Title: PC 20:5_22:6

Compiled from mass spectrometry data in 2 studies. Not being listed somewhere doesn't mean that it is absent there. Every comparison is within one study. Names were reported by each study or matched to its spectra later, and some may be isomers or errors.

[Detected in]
kidney marrow (Danio rerio)  1 study
cultured cells (Emiliania huxleyi)  1 study
cultured cells (Emiliania huxleyi with Emiliania huxleyi virus)  1 study